**SM 18:2;O2/23:1**

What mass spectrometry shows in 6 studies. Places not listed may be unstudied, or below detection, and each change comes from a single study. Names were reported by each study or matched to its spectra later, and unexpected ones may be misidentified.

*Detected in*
blood plasma (Homo sapiens)  3 studies
blood serum (Mus musculus)  2 studies
epididymal white adipose tissue (Mus musculus)  1 study
liver (Mus musculus)  1 study
visceral white adipose tissue (Mus musculus)  1 study
blood serum (Rattus norvegicus)  1 study